**Metabolite changes in Ixodes scapularis ISE6 tick cells 1 h after Borrelia burgdorferi exposure**

ISE6 cells from embryos of the tick Ixodes scapularis were exposed for 1 h to the Lyme disease spirochete Borrelia burgdorferi at a high multiplicity of infection. They were compared with uninfected cells held in the same modified medium. Whole cell pellets, including any attached or internalized bacteria, were profiled by untargeted LC-MS/MS. The study links tick immune signalling to a CD36-like receptor, croquemort, which binds phosphatidylglycerol.

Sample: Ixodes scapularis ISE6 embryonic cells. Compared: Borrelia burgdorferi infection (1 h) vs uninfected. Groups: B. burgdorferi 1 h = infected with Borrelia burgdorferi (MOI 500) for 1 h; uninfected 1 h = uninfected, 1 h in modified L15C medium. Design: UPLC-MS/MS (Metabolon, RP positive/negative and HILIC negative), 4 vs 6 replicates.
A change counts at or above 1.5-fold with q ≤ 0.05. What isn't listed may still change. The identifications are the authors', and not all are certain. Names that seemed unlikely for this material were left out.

Of 475 compounds tested, 14 were higher and 7 lower in “B. burgdorferi 1 h” than in “uninfected 1 h”.

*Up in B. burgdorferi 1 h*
Molecule	Fold change
PG 16:0_18:1	14-fold
2-Hydroxyglutaric acid	7.7-fold
Ribose	7.1-fold
Citrulline	4.8-fold
N-Acetylglucosamine 1-phosphate	4.7-fold
2-Hydroxy-3-methylbutyric acid	4.3-fold
Pro-Gly	4.2-fold
PC 14:0_16:0	4.2-fold
N-Acetylglucosamine 6-phosphate	3.2-fold
Glycerophosphoglycerol	2.7-fold
PG 18:0_18:1	2.3-fold
Glycerophosphoserine (tentative)	2.2-fold
Uracil	1.8-fold

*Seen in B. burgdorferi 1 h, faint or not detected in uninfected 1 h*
Metabolite	Replicates detected
PC 16:0_16:0	4/4

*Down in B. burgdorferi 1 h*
Molecule	Fold change
S-Adenosylhomocysteine	31-fold
LPS 18:1	4.1-fold
LPE 18:2 (tentative)	2.2-fold
LPE 18:1	2.2-fold
LPC 18:1	1.9-fold
LPE 16:0	1.7-fold
LPS 18:0 (tentative)	1.6-fold

PG 16:0_18:1 and PC 16:0_16:0 are among the strongest increases, and PC 14:0_16:0 and glycerophosphoglycerol also rise. The B. burgdorferi membrane is rich in phosphatidylcholine and phosphatidylglycerol, so much of this rise likely reflects spirochetes in the pellet rather than altered tick metabolism. Several lysophospholipids and S-adenosylhomocysteine fall.